== Untargeted negative-mode metabolite profile of plasma from healthy adults ==

Fasting morning blood plasma was collected from healthy adults recruited as controls for a study of rheumatoid arthritis and osteoarthritis in China. Plasma extracted with methanol was analysed by hydrophilic interaction liquid chromatography and tandem mass spectrometry in negative ion mode, with compounds identified by matching spectra to a library.

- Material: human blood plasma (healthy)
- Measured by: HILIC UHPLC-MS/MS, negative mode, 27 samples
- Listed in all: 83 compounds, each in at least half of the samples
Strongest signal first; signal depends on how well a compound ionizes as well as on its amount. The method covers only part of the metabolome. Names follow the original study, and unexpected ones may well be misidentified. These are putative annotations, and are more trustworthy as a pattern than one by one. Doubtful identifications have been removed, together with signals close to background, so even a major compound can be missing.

Taurine; Hypoxanthine; Indoxyl sulfate; Isoleucine; Oleic acid; Linoleic acid; Palmitic acid; Hippuric acid; Phenylalanine; Glutamine; Threonic acid.
Valine; Proline; Stearic acid; Alanine; LPC 18:0; Cholesterol sulfate; Uric acid; Tryptophan; Chenodeoxycholic acid; Succinic acid; Galacturonic acid.
Uridine; Pseudouridine; Fucose; Protocatechuic acid; Ketoleucine; Xanthine; Citrulline; Threitol; Creatinine; Hydroxyphenyllactic acid; N-Acetylalanine.
Methionine; Indolelactic acid; Taurochenodeoxycholic acid; Phenylacetylglutamine; Gulonolactone; gamma-Linolenic acid; Pregnenolone sulfate; 2-Methyl-3-hydroxybutyric acid; Mannose; LPE 16:0; Phenol.
Docosahexaenoic acid; N-Acetylaspartic acid; Glycocholic acid; Salicylic acid; Acetylglycine; Myristic acid; 4-Pyridoxic acid; 16-Hydroxyhexadecanoic acid; N-Acetylneuraminic acid; PG 16:0_18:1; S-Sulfocysteine.
Bilirubin; PS 18:0_18:1; Lauric acid; Inosine; Heptadecanoic acid; N1-Methyl-2-pyridone-5-carboxamide; 3-Methyluridine; Biliverdin; Glycerophosphoethanolamine; Arachidic acid; Trehalose.
Theophylline; Pentadecanoic acid; 2-Oxoglutaric acid; 3-Hydroxydodecanoic acid; Lignoceric acid; FA 24:1; alpha-Tocopherol; Indoleacrylic acid; Indole-3-acetic acid; Hexacosanoic acid; AMP.
Maltotriose; Salicyluric acid; Sucrose; Ergothioneine; Erucic acid; Cortisol.

Taurine, hypoxanthine and the gut-microbial product indoxyl sulfate lead the list, followed by branched-chain and aromatic amino acids and common long-chain fatty acids such as oleic, linoleic and palmitic acid. Several diet- or microbe-derived compounds appear, including hippuric acid, phenylacetylglutamine, salicylic and salicyluric acid and theophylline.